## Feruloyl hexoside

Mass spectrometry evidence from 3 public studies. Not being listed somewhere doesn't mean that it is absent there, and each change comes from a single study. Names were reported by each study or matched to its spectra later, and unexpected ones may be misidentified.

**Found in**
• leaf (Chimonobambusa quadrangularis) — 1 study
• leaf (Vitis vinifera) — 1 study
• fermented vegetable (microbial community with Brassica napus with Allium chrysanthum) — 1 study

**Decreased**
• fermentation day 5 vs day 0 [Huang Suan fermented vegetable made from young rapeseed pods and Allium chrysanthum]: 4.5-fold (n=3)
• fermentation day 10 vs day 0 [Huang Suan fermented vegetable made from young rapeseed pods and Allium chrysanthum]: 4.7-fold (n=3)
• fermentation day 15 vs day 0 [Huang Suan fermented vegetable made from young rapeseed pods and Allium chrysanthum]: 14-fold (n=3)
• fermentation day 20 vs day 0 [Huang Suan fermented vegetable made from young rapeseed pods and Allium chrysanthum]: 11-fold (n=3)